TG 62:6

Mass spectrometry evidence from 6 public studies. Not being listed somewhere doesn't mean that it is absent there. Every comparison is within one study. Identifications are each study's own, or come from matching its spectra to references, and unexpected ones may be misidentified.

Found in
breast milk (Homo sapiens): 1 study
esophageal squamous cell carcinoma cells (Homo sapiens): 1 study
monocyte-derived macrophages (Homo sapiens with Mycobacterium tuberculosis): 1 study
heart (Mus musculus): 1 study
ovary (Mytilus edulis): 1 study
testis (Mytilus edulis): 1 study
ocean water column (microbial community): 1 study

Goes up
heart of mice; Taz knockout vs wild type, both on control chow: 9.6x (n=6)